2-Hydroxyglutaric acid (entries 1 to 175 of 350)

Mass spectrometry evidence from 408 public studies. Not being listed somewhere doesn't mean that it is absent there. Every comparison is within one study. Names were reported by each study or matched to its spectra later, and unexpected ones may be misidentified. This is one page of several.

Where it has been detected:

* feces (Mus musculus)	31 studies
* feces (Homo sapiens)	26 studies
* blood serum (Mus musculus)	25 studies
* liver (Mus musculus)	22 studies
* blood plasma (Homo sapiens)	20 studies
* blood serum (Homo sapiens)	14 studies
* cecal contents (Mus musculus)	9 studies
* urine (Homo sapiens)	7 studies
* heart (Mus musculus)	6 studies
* colon contents (Mus musculus)	6 studies
* blood plasma (Mus musculus)	6 studies
* cecal contents (Gallus gallus)	5 studies
* saliva (Homo sapiens)	5 studies
* brain (Mus musculus)	5 studies
* rumen fluid (Bos taurus)	4 studies
* milk (Bos taurus)	4 studies
* head (Drosophila melanogaster)	4 studies
* gastrocnemius muscle (Mus musculus)	4 studies
* bone marrow-derived macrophages (Mus musculus)	4 studies
* blood serum (Bos taurus)	3 studies
* colon (Mus musculus)	3 studies
* longissimus dorsi muscle (Ovis aries)	3 studies
* root (Arabidopsis thaliana)	2 studies
* cultured cells (Candida glabrata)	2 studies
* larva (Danio rerio)	2 studies
* liver (Eleutheronema tetradactylum)	2 studies
* cultured cells (Escherichia coli)	2 studies
* HEK293 cells (Homo sapiens)	2 studies
* MDA-MB-231 cells (Homo sapiens)	2 studies
* cultured cells (Klebsiella pneumoniae)	2 studies
* intestinal contents (Larimichthys crocea)	2 studies
* bone marrow-derived dendritic cells (Mus musculus)	2 studies
* hepatocellular carcinoma (Mus musculus)	2 studies
* intestinal contents (Mus musculus)	2 studies
* cerebral cortex (Mus musculus)	2 studies
* quadriceps muscle (Mus musculus)	2 studies
* leaf (Nicotiana tabacum)	2 studies
* liver (Oncorhynchus mykiss)	2 studies
* grain (Oryza sativa)	2 studies
* blood plasma (Rattus norvegicus)	2 studies
* esophagus (Rattus norvegicus)	2 studies
* feces (Rattus norvegicus)	2 studies
* liver (Rattus norvegicus)	2 studies
* cecal content (Rattus norvegicus)	2 studies
* blood serum (Rattus norvegicus)	2 studies
* urine (Rattus norvegicus)	2 studies
* cultured cells (Staphylococcus aureus)	2 studies
* blood serum (Sus scrofa)	2 studies
* blood plasma (Sus scrofa)	2 studies
* cultured cells (Acidithiobacillus ferrooxidans)	1 study
* intestinal contents (Acrossocheilus fasciatus)	1 study
* salivary gland (Aedes aegypti)	1 study
* skin (Ahaetulla prasina)	1 study
* cultured cells (Alexandrium pacificum)	1 study
* leaf (Amaranthus caudatus)	1 study
* seed (Amaranthus caudatus)	1 study
* leaf (Amaranthus cruentus)	1 study
* seed (Amaranthus cruentus)	1 study
* leaf (Amaranthus hypochondriacus)	1 study
* seed (Amaranthus hypochondriacus)	1 study
* larva (Anisakis simplex)	1 study
* hindgut (Apis mellifera)	1 study
* liver (Aquarana catesbeiana)	1 study
* leaf (Arabidopsis thaliana)	1 study
* leaf (Arabidopsis thaliana with Botrytis cinerea)	1 study
* seed (Arabidopsis thaliana)	1 study
* mycelium (Aspergillus fumigatus)	1 study
* coelomic fluid (Azumapecten farreri)	1 study
* cultured cells (Bacillus siamensis)	1 study
* taproot (Beta vulgaris)	1 study
* hemolymph (Bombus terrestris)	1 study
* whole larva (Bombyx mori)	1 study
* rumen fluid (Bos grunniens)	1 study
* milk (Bos grunniens)	1 study
* jejunum (Bos grunniens)	1 study
* jejunum (Bos grunniens with Escherichia coli)	1 study
* jejunum (Bos grunniens with Escherichia coli with Pediococcus pentosaceus)	1 study
* feces (Bos taurus)	1 study
* rectal contents (Bos taurus)	1 study
* blood plasma (Bos taurus)	1 study
* shoot (Brassica napus)	1 study
* milk (Bubalus bubalis)	1 study
* milk (Camelus bactrianus)	1 study
* ovary (Canis lupus familiaris)	1 study
* blood serum (Canis lupus familiaris)	1 study
* blood plasma (Capra hircus)	1 study
* rectal contents (Capra hircus)	1 study
* rumen fluid (Capra hircus)	1 study
* blood serum (Capra hircus)	1 study
* milk (Capra hircus)	1 study
* ovary (Capra hircus)	1 study
* uterus (Capra hircus)	1 study
* feces (Cervus elaphus)	1 study
* cultured cells (Chlamydomonas reinhardtii)	1 study
* cultured cells (Chlorella)	1 study
* oocytes (Crassostrea gigas)	1 study
* CHO cells (Cricetulus griseus)	1 study
* whole body (Drosophila melanogaster)	1 study
* hemolymph (Drosophila melanogaster)	1 study
* muscle (Drosophila melanogaster)	1 study
* intestine (Eleutheronema tetradactylum)	1 study
* milk (Equus caballus)	1 study
* hepatopancreas (Eriocheir sinensis)	1 study
* feces (Felis catus)	1 study
* lung (Gallus gallus)	1 study
* lung (Gallus gallus with Avian orthoavulavirus 1)	1 study
* blood plasma (Gallus gallus)	1 study
* blood plasma (Gallus gallus with Mycoplasma synoviae)	1 study
* jejunal contents (Gallus gallus)	1 study
* liver (Gallus gallus)	1 study
* trophozoites (Giardia duodenalis)	1 study
* trophozoites (Giardia duodenalis with Giardia lamblia virus)	1 study
* mycelium (Glomerella cingulata)	1 study
* fermented soybean (Glycine max)	1 study
* cultured cells (Hannaella zeae)	1 study
* iPSC-derived cardiomyocytes (Homo sapiens)	1 study
* HONE-1 cells (Homo sapiens)	1 study
* HL-60 cells (Homo sapiens)	1 study
* T47D cells (Homo sapiens)	1 study
* HCCLM3 cells (Homo sapiens)	1 study
* colorectal tumor (Homo sapiens)	1 study
* NCI-H28 cells (Homo sapiens)	1 study
* vagina (Homo sapiens)	1 study
* HCT116 cells (Homo sapiens)	1 study
* Huh7 cells (Homo sapiens)	1 study
* colostrum (Homo sapiens)	1 study
* engineered heart tissue (Homo sapiens)	1 study
* diabetic foot ulcer (Homo sapiens with Staphylococcus aureus)	1 study
* AGS cells (Homo sapiens)	1 study
* monocytes (Homo sapiens)	1 study
* skin fibroblasts (Homo sapiens)	1 study
* tear fluid (Homo sapiens)	1 study
* seminal plasma (Homo sapiens)	1 study
* podocytes (Homo sapiens)	1 study
* SH-SY5Y cells (Homo sapiens)	1 study
* A2780/DDP cells (Homo sapiens)	1 study
* iPSC-derived neurons (Homo sapiens)	1 study
* H1975 cells (Homo sapiens)	1 study
* bronchial epithelial lining fluid (Homo sapiens)	1 study
* nasal lavage fluid (Homo sapiens)	1 study
* sputum (Homo sapiens)	1 study
* Ramos cells (Homo sapiens)	1 study
* B cells (Homo sapiens with Human gammaherpesvirus 4)	1 study
* Jurkat cells (Homo sapiens)	1 study
* breast milk (Homo sapiens)	1 study
* PC-3M cells (Homo sapiens)	1 study
* U2OS cells (Homo sapiens)	1 study
* skin (Homo sapiens)	1 study
* HEK293T cells (Homo sapiens)	1 study
* patient-derived xenograft tumor (Homo sapiens with Mus musculus)	1 study
* meconium (Homo sapiens)	1 study
* leukocytes (Homo sapiens)	1 study
* HepaRG cells (Homo sapiens)	1 study
* MIA PaCa-2 cells (Homo sapiens)	1 study
* SCC13 cells (Homo sapiens)	1 study
* MCF-7 cells (Homo sapiens)	1 study
* HSC-3 cells (Homo sapiens)	1 study
* activated T cells (Homo sapiens)	1 study
* milk (Homo sapiens)	1 study
* small cell lung cancer cells (Homo sapiens)	1 study
* Lu-139 xenograft tumor (Homo sapiens with Mus musculus)	1 study
* xenograft tumor (Homo sapiens with Mus musculus)	1 study
* glioblastoma xenograft (Homo sapiens with Mus musculus)	1 study
* nasal mucus (Homo sapiens)	1 study
* ascending aorta (Homo sapiens)	1 study
* colorectum (Homo sapiens)	1 study
* pancreas (Homo sapiens)	1 study
* Panc 10.05 cells (Homo sapiens)	1 study
* HepG2 cells (Homo sapiens)	1 study
* ISE6 cells (Ixodes scapularis)	1 study
* ISE6 cells (Ixodes scapularis with Anaplasma phagocytophilum)	1 study
* ISE6 cells (Ixodes scapularis with Borrelia burgdorferi)	1 study
* ISE6 cells (Ixodes scapularis with Rickettsia buchneri)	1 study
* cultured cells (Komagataella phaffii)	1 study
* cultured cells (Lactiplantibacillus plantarum)	1 study